**SM 31:1;O2**

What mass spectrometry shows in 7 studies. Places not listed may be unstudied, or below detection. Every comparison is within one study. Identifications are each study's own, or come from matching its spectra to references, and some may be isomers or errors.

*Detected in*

- blood plasma (Homo sapiens); 4 studies
- breast milk (Homo sapiens); 1 study
- Ramos cells (Homo sapiens); 1 study
- blood serum (Mus musculus); 1 study

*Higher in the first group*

- blood serum of adult male C57BL/6J mice; high-fat diet vs standard diet, wild type: 5.6× (n=4)
- blood serum of adult male C57BL/6J mice; high-fat diet vs standard diet, NQO1 transgenic: 6.9× (n=5)